# Fecal metabolites of human patients with unruptured intracranial aneurysms (positive-ion LC-MS)

Stool was collected from patients whose intracranial aneurysm had not ruptured, shortly after diagnostic angiography. They served as controls for patients with subarachnoid hemorrhage from a ruptured aneurysm. Metabolites were extracted with aqueous methanol and profiled untargeted by reversed-phase liquid chromatography with high-resolution mass spectrometry in positive ion mode.

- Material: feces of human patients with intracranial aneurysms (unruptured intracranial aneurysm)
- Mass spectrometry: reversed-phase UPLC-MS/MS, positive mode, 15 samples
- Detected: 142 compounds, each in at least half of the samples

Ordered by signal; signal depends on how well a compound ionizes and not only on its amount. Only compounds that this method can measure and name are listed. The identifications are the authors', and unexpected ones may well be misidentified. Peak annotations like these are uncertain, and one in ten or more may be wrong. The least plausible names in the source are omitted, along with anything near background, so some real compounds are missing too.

Isoleucine; Phenylalanine; 12-Ketodeoxycholic acid; 2-Piperidone; N-Acetylcadaverine; Tyrosine; LPE 16:0; Hypoxanthine; Leu-Val; Proline; Sphinganine; Methionine; Glutamic acid; Choline; LPC 16:0; Xanthine; Leu-Pro; Spermidine; Val-Lys; Pipecolic acid.
Thr-Leu; Val-Val; N-Acetylputrescine; Tryptophan; Pantothenic acid; Stachydrine; Thr-Val; GABA; Urocanic acid; LPC 18:0; Lysine; Ala-Leu; Uracil; Val-Pro; Ala-Val; Pyroglutamic acid; Carnitine; LPE 18:1; Phytosphingosine; Ser-Ile.
Palmitoylethanolamide; Leu-Phe; Citrulline; Ser-Val; N-Acetylhistamine; Thymine; CAR 18:1; Nicotinamide; Phe-Pro; N-Acetylvaline; N2-Acetyllysine; Histamine; Val-Phe; Tyr-Ile; Gly-Val; CAR 16:0; Threonine; CAR 18:0; Thr-Pro; Asn-Ile.
Cytosine; Vaccenic acid; Histidine; Phenethylamine; Arginine; LPE 16:1; Glutamine; Indole; Tyr-Val; Thiamine; LPE 18:0; Gly-Pro; LPE 18:2; Kynurenic acid; Tyr-Pro; Asp-Ile; Ala-Glu; N-Acetylglutamic acid; Asn-Val; LPC 18:2.
Pro-Val; Cholesterol; Val-Met; Cholest-4-en-3-one; Phe-Ala; Tyramine; Indole-3-carboxaldehyde; 1-Methylxanthine; Pyridoxamine; Adenine; Serine; N-Acetylasparagine; Gly-Phe; Phe-Thr; Riboflavin; Trp-Pro; CAR 18:2; Linoleic acid; Pyridoxine; Sorbitol.
4-Pyridoxic acid; Thr-Phe; Daidzein; Asp-Val; 5-Hydroxyindoleacetic acid; 5-Acetamidovaleric acid; Pheophorbide A; Pro-Pro; Glycerophosphocholine; Ser-Pro; N-Acetylaspartic acid; Creatine; Guanosine; CAR 2:0; Val-Asp; Arg-Phe; 7-Methylhypoxanthine; Ornithine; CAR 14:0; MG 18:2.
Indole-3-propionic acid; N-Acetylneuraminic acid; Trimethylamine N-oxide; alpha-Tocopherol; LPC 16:1; Uric acid; LPC 14:0; LPC 17:0; Dihydrodaidzein; CAR 12:0; Tryptamine; 12,13-DiHOME; CAR 5:0; Indolelactic acid; Genistein; CAR 10:0; LPC 15:0; Phenylacetylglutamine; Piperine; MG 16:0.
CAR 8:0; Acetaminophen sulfate.

Free amino acids such as isoleucine, phenylalanine and tyrosine rank near the top, with many dipeptides, consistent with protein breakdown in the colon. Bacterial amine products, including N-acetylcadaverine, 2-piperidone, N-acetylputrescine and spermidine, are prominent. Items from diet or medication, such as piperine, daidzein and acetaminophen sulfate, reflect what individual patients ingested.